## Negative-mode serum metabolites of BALB/c mice two days after Babesia microti infection

Babesia microti is a tick-borne protozoan that invades and multiplies inside red blood cells and is the main cause of human babesiosis. Female BALB/c mice were injected intraperitoneally with 10^7 infected red blood cells, and serum was taken from clotted heart blood two days later, at an early stage of infection. Metabolites were measured by reverse-phase liquid chromatography with high-resolution mass spectrometry in negative ion mode.

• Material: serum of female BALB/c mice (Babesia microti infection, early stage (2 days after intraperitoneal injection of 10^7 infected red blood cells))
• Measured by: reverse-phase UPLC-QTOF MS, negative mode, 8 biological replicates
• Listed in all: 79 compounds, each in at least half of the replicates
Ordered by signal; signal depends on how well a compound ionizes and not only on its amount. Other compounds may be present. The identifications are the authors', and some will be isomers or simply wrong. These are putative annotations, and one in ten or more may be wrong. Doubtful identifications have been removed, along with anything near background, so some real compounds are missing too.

{"rank": 1, "molecule": "FA 18:2"}
{"rank": 2, "molecule": "Docosahexaenoic acid"}
{"rank": 3, "molecule": "LPC 18:1"}
{"rank": 4, "molecule": "FA 16:1"}
{"rank": 5, "molecule": "PC 16:1_18:1"}
{"rank": 6, "molecule": "LPE 22:6"}
{"rank": 7, "molecule": "Myristic acid"}
{"rank": 8, "molecule": "Acetic acid"}
{"rank": 9, "molecule": "Lactic acid"}
{"rank": 10, "molecule": "Palmitic acid"}
{"rank": 11, "molecule": "LPC 17:0"}
{"rank": 12, "molecule": "PE 18:0_20:4"}
{"rank": 13, "molecule": "Sulfate"}
{"rank": 14, "molecule": "LPE 16:0"}
{"rank": 15, "molecule": "FA 20:3"}
{"rank": 16, "molecule": "LPC 20:0"}
{"rank": 17, "molecule": "LPC 16:0"}
{"rank": 18, "molecule": "Lauric acid"}
{"rank": 19, "molecule": "S1P"}
{"rank": 20, "molecule": "LPE 18:1"}
{"rank": 21, "molecule": "Corticosterone"}
{"rank": 22, "molecule": "Tryptophan"}
{"rank": 23, "molecule": "LPC 18:2"}
{"rank": 24, "molecule": "LPC O-16:0"}
{"rank": 25, "molecule": "Taurine"}
{"rank": 26, "molecule": "Arachidonic acid"}
{"rank": 27, "molecule": "13-HODE"}
{"rank": 28, "molecule": "LPC 14:0"}
{"rank": 29, "molecule": "LPC 18:0"}
{"rank": 30, "molecule": "PE 18:0_22:6"}
{"rank": 31, "molecule": "LPE 18:0"}
{"rank": 32, "molecule": "Glutamine"}
{"rank": 33, "molecule": "Indoxyl sulfate"}
{"rank": 34, "molecule": "12-HETE"}
{"rank": 35, "molecule": "Succinic acid"}
{"rank": 36, "molecule": "9-HODE"}
{"rank": 37, "molecule": "Uric acid"}
{"rank": 38, "molecule": "Xanthosine"}
{"rank": 39, "molecule": "PE 18:1_18:1"}
{"rank": 40, "molecule": "Daidzein"}
{"rank": 41, "molecule": "Pseudouridine"}
{"rank": 42, "molecule": "3-Hydroxydecanoic acid"}
{"rank": 43, "molecule": "Glycerol 3-phosphate"}
{"rank": 44, "molecule": "Tyrosine"}
{"rank": 45, "molecule": "5-Hydroxyindoleacetic acid"}
{"rank": 46, "molecule": "Phenylacetylglycine"}
{"rank": 47, "molecule": "Taurocholic acid"}
{"rank": 48, "molecule": "Glycerophosphocholine"}
{"rank": 49, "molecule": "Pyroglutamic acid"}
{"rank": 50, "molecule": "Uridine"}
{"rank": 51, "molecule": "FA 18:3"}
{"rank": 52, "molecule": "3-Hydroxyoctanoic acid"}
{"rank": 53, "molecule": "Chenodeoxycholic acid"}
{"rank": 54, "molecule": "LPC 15:0"}
{"rank": 55, "molecule": "Sebacic acid"}
{"rank": 56, "molecule": "Hippuric acid"}
{"rank": 57, "molecule": "2-Hydroxy-3-methylbutyric acid"}
{"rank": 58, "molecule": "Citric acid"}
{"rank": 59, "molecule": "Isobutyrylglycine"}
{"rank": 60, "molecule": "9,10-EpOME"}
{"rank": 61, "molecule": "3-Methyl-2-oxobutanoic acid"}
{"rank": 62, "molecule": "Suberic acid"}
{"rank": 63, "molecule": "Tauroursodeoxycholic acid"}
{"rank": 64, "molecule": "Allantoin"}
{"rank": 65, "molecule": "Kynurenic acid"}
{"rank": 66, "molecule": "Thymidine"}
{"rank": 67, "molecule": "Hydrocinnamic acid"}
{"rank": 68, "molecule": "Methylmalonic acid"}
{"rank": 69, "molecule": "LPC 20:2"}
{"rank": 70, "molecule": "3-Hydroxyisovaleric acid"}
{"rank": 71, "molecule": "2-Hydroxyisobutyric acid"}
{"rank": 72, "molecule": "LPC O-18:1"}
{"rank": 73, "molecule": "Phosphoethanolamine"}
{"rank": 74, "molecule": "2-Hydroxyisocaproic acid"}
{"rank": 75, "molecule": "Isovalerylglycine"}
{"rank": 76, "molecule": "alpha-Muricholic acid"}
{"rank": 77, "molecule": "Ursodeoxycholic acid"}
{"rank": 78, "molecule": "3,7,12-Trihydroxycholanoic acid"}
{"rank": 79, "molecule": "Inosine"}

Free fatty acids such as linoleic acid and docosahexaenoic acid head the list, followed by lysophospholipids, lactic acid and acetic acid, which is typical of a negative-mode serum profile. Taurocholic acid is among the detected bile acids. Intensities depend on how well each compound ionizes, so the ranking does not directly order concentrations.